# SM 32:0;O2

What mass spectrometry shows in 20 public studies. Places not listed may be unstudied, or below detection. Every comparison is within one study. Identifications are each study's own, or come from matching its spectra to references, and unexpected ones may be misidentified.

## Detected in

blood plasma (Homo sapiens)	5 studies
blood serum (Homo sapiens)	3 studies
wing (Bombyx mori)	1 study
lung (Canis lupus familiaris)	1 study
lung (Canis lupus familiaris with Toxocara canis)	1 study
Huh7 cells (Homo sapiens)	1 study
iPSC-derived brain organoids (Homo sapiens)	1 study
colorectal tumor (Homo sapiens)	1 study
HCT116 cells (Homo sapiens)	1 study
DLD-1 cells (Homo sapiens)	1 study
N/TERT-1 cells (Homo sapiens)	1 study
breast milk (Homo sapiens)	1 study
spleen B cells (Mus musculus)	1 study
brown adipose tissue (Mus musculus)	1 study
feces (Mus musculus)	1 study

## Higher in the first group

ApoD2 knockout vs wild type — wings of Bombyx mori pupae at stage P3 — 2.1x (n=4)

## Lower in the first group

influenza A virus infection (MOI 1, 12 h) vs mock — human Calu-3 lung adenocarcinoma cells — 1.6x (n=4)